# Annotated metabolites in dried Baccharis albilanosa leaves

Leaves of Baccharis albilanosa, a South American shrub in the daisy family, were dried and extracted with aqueous ethanol, and the extract was defatted with hexane. It was then profiled by UHPLC high-resolution mass spectrometry. The work screened Asteraceae extracts for inhibitors of Leishmania major dihydroorotate dehydrogenase, an enzyme of pyrimidine synthesis in the parasite. Only a limited panel of annotated compounds is reported.

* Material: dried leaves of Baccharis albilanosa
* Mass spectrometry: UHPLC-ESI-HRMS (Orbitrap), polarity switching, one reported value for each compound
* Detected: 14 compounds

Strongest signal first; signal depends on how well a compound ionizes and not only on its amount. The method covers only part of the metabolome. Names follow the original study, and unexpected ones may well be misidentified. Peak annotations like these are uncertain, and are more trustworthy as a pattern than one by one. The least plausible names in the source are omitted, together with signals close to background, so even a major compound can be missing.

* Quinic acid
* 1,5-Dicaffeoylquinic acid
* 5-O-Feruloylquinic acid
* Methyl 5-O-caffeoylquinate
* Cryptochlorogenic acid
* 4,5-Dicaffeoylquinic acid
* 3,5-Dicaffeoylquinic acid
* Methyl 4-O-caffeoylquinate
* Rutin
* 5-Caffeoylquinic acid
* Quercetin 3-O-glucuronide
* 3-O-Caffeoyl-2-(2-butyl)-2-hydroxybutanedioic acid
* Coumaric acid
* Ferulic acid

Quinic acid and its caffeoyl and feruloyl esters dominate, and flavonoid glycosides such as rutin give much weaker signals. Part of the quinic acid signal may come from breakdown of its esters in the ion source.